Title: PE P-34:1

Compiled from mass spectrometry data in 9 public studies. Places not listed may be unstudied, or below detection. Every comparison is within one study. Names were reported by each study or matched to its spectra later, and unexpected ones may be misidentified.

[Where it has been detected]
* skeletal muscle (Homo sapiens): 1 study
* heart left ventricle (Homo sapiens): 1 study
* breast milk (Homo sapiens): 1 study
* blood plasma (Homo sapiens): 1 study
* colorectal cancer organoids (Homo sapiens): 1 study
* monocyte-derived macrophages (Homo sapiens with Mycobacterium tuberculosis): 1 study
* gastrocnemius muscle (Mus musculus): 1 study
* heart (Mus musculus): 1 study
* brown adipose tissue (Mus musculus): 1 study